**Metabolites detected by negative-mode LC-MS in feces of late-pregnant Anhui white goats**

Feces were taken directly from the rectum of pregnant Anhui white does in the third trimester, before the morning feed. The animals were healthy or had pregnancy toxemia, a negative-energy-balance disorder of late gestation marked by ketosis, low blood calcium and fatty liver. Both groups are pooled here to show which compounds were identified in goat feces by untargeted reverse-phase LC-MS in negative ion mode.

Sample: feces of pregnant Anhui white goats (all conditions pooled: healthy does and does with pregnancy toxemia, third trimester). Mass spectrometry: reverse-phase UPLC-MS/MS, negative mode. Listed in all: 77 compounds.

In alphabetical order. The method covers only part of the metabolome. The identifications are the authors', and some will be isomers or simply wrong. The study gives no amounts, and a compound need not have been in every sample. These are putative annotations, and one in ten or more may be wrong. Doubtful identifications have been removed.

1-Methylxanthine; 11Z,14Z-Eicosadienoic acid; 2-Aminoadipic acid; 2-Hydroxyphenylacetic acid; 2-Oxoadipic acid; 2-Oxobutanoic acid; 3-Hydroxybenzoic acid; 4-Pyridoxic acid; 5-Aminopentanoic acid; 5-Hydroxyindoleacetic acid; Adenine; Adenosine; alpha-Hydroxyglutaric acid; Arachidic acid; Azelaic acid; CAR 2:0; Citrulline; Creatine; Cytidine; Deoxyinosine; Dihomo-gamma-linolenic acid.
Dihydrocaffeic acid; FA 17:1; FA 20:1; Ferulic acid; Fucose; GABA; Gluconic acid; Glucuronic acid; Glutamic acid; Gly-Leu; Glyceric acid; Guanosine; Hippuric acid; Hypoxanthine; Inosine; Kynurenic acid; Leu-Leu; Malonic acid; Muramic acid; N-Acetylaspartic acid; N-Acetylglucosamine.
N-Acetylglutamic acid; N-Acetylleucine; N-Acetylmuramic acid; N-Acetylneuraminic acid; N-Acetylornithine; N-Acetylvaline; N-Glycolylneuraminic acid; Oleic acid; Ornithine; Oxalic acid; Phenylalanine; Phenyllactic acid; Pheophorbide A; Phosphate; Picolinic acid; Pro-Leu; Proline; Propionic acid; Pyroglutamic acid; Pyropheophorbide a; Quinic acid.
Quinolinic acid; Serine; Shikimic acid; Succinic acid; Taurine; Threonic acid; Threonine; Thymidine; Tiglylglycine; Tryptophan; Tyrosine; Uric acid; Urocanic acid; Xanthine.

The list reflects a plant-fed ruminant and its gut bacteria. Chlorophyll breakdown products (pheophorbide a, pyropheophorbide a) and plant phenolics and acids (ferulic, quinic and shikimic acids) come from forage. Muramic acid and N-acetylmuramic acid are building blocks of bacterial peptidoglycan.